**Serum metabolites in female Jining Grey goats from birth to six months (positive-ion LC-MS)**

Female Jining Grey goats were sampled at 1, 60, 120 and 180 days old, all kept under identical environmental and nutritional conditions. This window covers the shift from colostrum and milk to solid feed and the development of the rumen. Serum metabolites were profiled by untargeted reverse-phase LC-MS in positive ion mode.

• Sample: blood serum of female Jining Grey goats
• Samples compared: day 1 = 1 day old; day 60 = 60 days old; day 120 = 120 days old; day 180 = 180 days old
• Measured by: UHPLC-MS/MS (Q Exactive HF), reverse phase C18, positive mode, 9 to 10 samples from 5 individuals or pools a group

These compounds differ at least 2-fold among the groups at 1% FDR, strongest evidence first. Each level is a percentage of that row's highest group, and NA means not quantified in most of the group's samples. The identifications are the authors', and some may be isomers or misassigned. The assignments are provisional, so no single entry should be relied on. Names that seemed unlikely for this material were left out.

• Phenylacetylglycine [day 1 = 4, day 60 = 60, day 120 = 68, day 180 = 100]
• N-Acetylleucine [day 1 = 100, day 60 = 51, day 120 = 13, day 180 = 8]
• N-Acetylvaline [day 1 = 100, day 60 = 52, day 120 = 15, day 180 = 11]
• CAR 6:0 [day 1 = 100, day 60 = 11, day 120 = 12, day 180 = 10]
• Indole-3-acetic acid [day 1 = 10, day 60 = 89, day 120 = 26, day 180 = 100]
• N-Acetylornithine [day 1 = 15, day 60 = 60, day 120 = 82, day 180 = 100]
• MG 18:1 [day 1 = 100, day 60 = 16, day 120 = 12, day 180 = 10]
• Nicotinuric acid [day 1 = 100, day 60 = 34, day 120 = 20, day 180 = 16]
• gamma-Glu-Leu [day 1 = 100, day 60 = 23, day 120 = 19, day 180 = 15]
• LPC 20:0 [day 1 = 18, day 60 = 51, day 120 = 100, day 180 = 91]
• Cys-Gly [day 1 = 100, day 60 = 27, day 120 = 25, day 180 = 33]
• Methionine [day 1 = 100, day 60 = 29, day 120 = 31, day 180 = 36]
• Threonine [day 1 = 100, day 60 = 49, day 120 = 35, day 180 = 47]
• Pantothenic acid [day 1 = 100, day 60 = 70, day 120 = 41, day 180 = 39]

Several compounds are highest on day 1 and fall sharply by 60 days. These include N-acetylleucine, N-acetylvaline, gamma-glutamylleucine, hexanoylcarnitine and methionine, in line with the neonatal, colostrum-fed state. Phenylacetylglycine and N-acetylornithine instead rise with age. Phenylacetylglycine is a conjugate of a gut-microbial product. The runs in each group are repeat analyses of serum from five goats per age, not independent animals.